SM 18:1;O2/23:0

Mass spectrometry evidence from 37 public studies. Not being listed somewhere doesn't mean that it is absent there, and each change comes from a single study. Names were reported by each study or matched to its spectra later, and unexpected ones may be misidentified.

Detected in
* blood plasma (Homo sapiens)	7 studies
* liver (Mus musculus)	6 studies
* blood serum (Homo sapiens)	2 studies
* blood serum (Mus musculus)	2 studies
* heart (Mus musculus)	2 studies
* blood plasma (Mus musculus)	2 studies
* blood serum (Sus scrofa)	2 studies
* blood (Homo sapiens)	1 study
* diabetic foot ulcer (Homo sapiens with Staphylococcus aureus)	1 study
* HEC-1-B cells (Homo sapiens)	1 study
* breast milk (Homo sapiens)	1 study
* 786-O xenograft tumor (Homo sapiens with Mus musculus)	1 study
* Ramos cells (Homo sapiens)	1 study
* saliva (Homo sapiens)	1 study
* urine (Homo sapiens)	1 study
* feces (Homo sapiens)	1 study
* gingiva (Homo sapiens)	1 study
* PANC-1 cells (Homo sapiens)	1 study
* skin wound (Mus musculus)	1 study
* spleen B cells (Mus musculus)	1 study
* skin (Mus musculus)	1 study
* C2C12 cells (Mus musculus)	1 study
* hepatocytes (Mus musculus)	1 study
* epididymal white adipose tissue (Mus musculus)	1 study
* skeletal muscle (Mus musculus)	1 study
* visceral white adipose tissue (Mus musculus)	1 study
* embryonic stem cells (Mus musculus)	1 study
* kidney (Mus musculus)	1 study
* testis (Mus musculus)	1 study
* blood serum (Rattus norvegicus)	1 study
* heart (Sus scrofa)	1 study

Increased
* female vs male, both XX sex chromosomes — liver of mice — 1.7× (n=10)

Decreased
* transplant recipients at acute GvHD onset vs healthy sibling donors — EDTA blood plasma of adults — 1.6× (n=12)
* ischemia-reperfusion injury (45 days) vs uninjured, aged mice — kidneys of male C57BL/6J mice — 1.9× (n=3)